## Fecal metabolites of mice given capsaicin versus placebo for four weeks (positive-ion LC-MS)

Specific pathogen-free mice were given capsaicin or a placebo for four weeks, and their feces were analysed by untargeted positive-mode liquid chromatography–mass spectrometry. Capsaicin is the chili pepper alkaloid that activates the TRPV1 channel, but this study finds that its glucose-lowering effect works through changes in the gut microbiota, independently of TRPV1 signaling. Feces mix diet residues, host secretions and microbial products.

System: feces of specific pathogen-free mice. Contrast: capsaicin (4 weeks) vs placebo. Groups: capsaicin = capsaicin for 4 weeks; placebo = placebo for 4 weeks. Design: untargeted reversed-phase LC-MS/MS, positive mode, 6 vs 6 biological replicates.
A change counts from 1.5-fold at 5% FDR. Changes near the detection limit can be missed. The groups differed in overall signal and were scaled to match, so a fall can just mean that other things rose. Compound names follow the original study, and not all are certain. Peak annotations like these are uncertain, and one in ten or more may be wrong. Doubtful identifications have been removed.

Of 88 compounds compared, 1 was higher and 5 lower in “capsaicin” than in “placebo”.

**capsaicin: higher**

| Metabolite | Fold change | Replicates agreeing |
| --- | --- | --- |
| Taurine | 1.6-fold | 6/6 |

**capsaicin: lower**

| Molecule | Fold change | Replicates agreeing |
| --- | --- | --- |
| Ala-Pro | 4.6-fold | 6/6 |
| Gly-Leu | 3.9-fold | 6/6 |
| Val-Pro | 3.4-fold | 6/6 |
| Glutamic acid | 2.1-fold | 6/6 |
| Hypoxanthine | 1.7-fold | 6/6 |

The lower compounds under capsaicin are mainly proline- and leucine-containing dipeptides (Ala-Pro, Val-Pro, Gly-Leu), together with glutamic acid and hypoxanthine, while taurine is higher. Because feces combine host and microbial metabolism, these shifts cannot be assigned to either source on their own.